Title: Positive-ion LC-MS profile of stool from Crohn's disease patients at baseline

Patients with Crohn's disease that had not responded to corticosteroids, immunosuppressants or anti-TNF agents gave fresh stool samples before starting treatment with mesenchymal stem cells. Stem cells were grown from human umbilical cord and given intravenously. The feces were analysed by untargeted reverse-phase LC-MS in positive ion mode, which captures host, dietary and microbial small molecules.

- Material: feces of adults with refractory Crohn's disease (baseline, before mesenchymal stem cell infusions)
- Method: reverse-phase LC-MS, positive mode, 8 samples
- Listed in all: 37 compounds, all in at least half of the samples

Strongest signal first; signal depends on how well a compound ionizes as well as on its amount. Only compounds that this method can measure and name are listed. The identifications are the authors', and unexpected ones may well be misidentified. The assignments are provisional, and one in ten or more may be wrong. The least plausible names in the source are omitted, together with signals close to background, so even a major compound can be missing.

rank	name
1	LPC 16:0
2	MG 18:2
3	LPE 16:0
4	LPC 18:1
5	12-Ketodeoxycholic acid
6	Hypoxanthine
7	Glycocholic acid
8	i-Urobilin
9	Pipecolic acid
10	Phenylalanine
11	Chenodeoxycholic acid
12	Daidzein
13	Sphingosine
14	Proline
15	LPE 18:0
16	Guanine
17	Phe-Pro
18	Histamine
19	LPC 14:0
20	Arachidonic acid
21	9-OxoODE
22	Sphinganine
23	Cyclo(Leu-Pro)
24	Thymine
25	N1-Acetylspermidine
26	FA 20:3
27	Cadaverine
28	Linoleic acid
29	Stercobilin
30	MG 18:1
31	3,7-Dihydroxy-12-oxocholanoic acid
32	trans-4-Hydroxyproline
33	Tryptamine
34	Asp-Phe
35	Uric acid
36	Caffeine
37	Indole-3-acetic acid

Lysophosphatidylcholines and lysophosphatidylethanolamines dominate the top of the list, together with a linoleoyl monoacylglycerol. Several bile acids appear, including glycocholic, chenodeoxycholic and 12-ketodeoxycholic acid. The bile pigment breakdown products i-urobilin and stercobilin, which gut bacteria produce from bilirubin, are also present.